Metabolites in ripe seeds of Chinese elm (Ulmus parvifolia)

Ripe seeds were collected from Chinese elm trees in a germplasm collection. They were pooled, mixed and divided into portions, then extracted in aqueous methanol and profiled by untargeted reversed-phase liquid chromatography with high-resolution mass spectrometry in negative ion mode. Chinese elm is a traditional Chinese medicinal species, and the seeds had not been profiled before. Compound names come from matching spectra to a database, so they are tentative.

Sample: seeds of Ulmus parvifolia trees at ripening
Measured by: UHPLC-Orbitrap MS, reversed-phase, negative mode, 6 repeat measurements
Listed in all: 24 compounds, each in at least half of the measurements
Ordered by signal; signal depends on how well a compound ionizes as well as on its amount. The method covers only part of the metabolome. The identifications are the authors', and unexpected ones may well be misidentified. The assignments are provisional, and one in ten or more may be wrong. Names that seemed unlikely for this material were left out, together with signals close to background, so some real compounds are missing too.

Hyperoside; Chlorogenic acid; Rutin; Sedoheptulose 7-phosphate; Ascorbic acid; Procyanidin B2; UDP-glucose; Uridine; Lysine; Guanosine; Adenosine; Caffeic acid; 1-O-Feruloylglucose; Epigallocatechin; Inosine; 1-O-p-Coumaroyl-beta-D-glucose; Thymidine; Gallic acid; Jasmonoylisoleucine; Xanthosine; Coniferin; Vanillic acid; Histidine; 9,10-DiHOME.

The flavonol glycoside hyperoside (quercetin 3-galactoside) is the strongest signal. Chlorogenic acid and rutin follow, so the ranking is dominated by phenolic compounds. Because the replicates are portions of a single pooled sample, they reflect measurement spread and not variation between trees.